Title: Resting serum metabolites of male endurance athletes compared with untrained men

Fasted resting serum from highly trained male endurance athletes was compared with that of untrained men using untargeted negative-mode LC-MS. Diet was standardized the day before sampling, but the groups are different people with their own habitual diets.

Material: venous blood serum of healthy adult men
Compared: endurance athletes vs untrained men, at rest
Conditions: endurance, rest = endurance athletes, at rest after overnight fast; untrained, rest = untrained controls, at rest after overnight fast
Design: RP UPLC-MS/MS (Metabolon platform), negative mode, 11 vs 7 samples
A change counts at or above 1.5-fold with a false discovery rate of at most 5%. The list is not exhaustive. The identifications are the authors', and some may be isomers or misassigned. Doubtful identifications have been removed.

Of 344 compounds compared, 1 was higher and 3 lower in “endurance, rest” than in “untrained, rest”.

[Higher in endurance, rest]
name,fold_change,consistent_replicates
Phenyllactic acid,1.7-fold,11/11

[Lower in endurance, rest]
molecule,fold_change,consistent_replicates
Androsterone glucuronide,2.2-fold,11/11
Tetrahydrocortisone glucuronide,2.2-fold,8/8
11beta-Hydroxyandrosterone 3-glucuronide,2.1-fold,11/11

The three lower compounds are all glucuronidated steroid metabolites: androsterone, tetrahydrocortisone and 11beta-hydroxyandrosterone conjugates. Part of this difference is also seen in bodybuilders and sprinters, so it may reflect training in general as much as endurance training.